PS 34:2

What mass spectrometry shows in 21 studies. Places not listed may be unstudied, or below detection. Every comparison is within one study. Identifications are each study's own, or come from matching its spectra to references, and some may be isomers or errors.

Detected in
A549 cells (Homo sapiens) [2 studies]
cultured cells (Saccharomyces cerevisiae) [2 studies]
lung (Canis lupus familiaris) [1 study]
lung (Canis lupus familiaris with Toxocara canis) [1 study]
CHO-K1 cells (Cricetulus griseus) [1 study]
foreskin fibroblasts (Homo sapiens) [1 study]
Huh7 cells (Homo sapiens) [1 study]
skeletal muscle (Homo sapiens) [1 study]
iPSC-derived brain organoids (Homo sapiens) [1 study]
heart left ventricle (Homo sapiens) [1 study]
urine (Homo sapiens) [1 study]
A549 cells (Homo sapiens with Alphainfluenzavirus influenzae) [1 study]
H1975 cells (Homo sapiens) [1 study]
esophageal squamous cell carcinoma cells (Homo sapiens) [1 study]
spleen B cells (Mus musculus) [1 study]
C2C12 cells (Mus musculus) [1 study]
hepatocytes (Mus musculus) [1 study]
heart (Mus musculus) [1 study]
cerebral cortex (Mus musculus) [1 study]
liver (Mus musculus) [1 study]
cultured cells (Schizosaccharomyces pombe) [1 study]

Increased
mouse C2C12 cells; brown adipocyte-like differentiation (96 h) vs undifferentiated, wild type: 1.6-fold (n=3)
heart of mice; nicotinamide riboside chow (8 weeks) vs control chow, Taz knockout: 1.7-fold (n=6)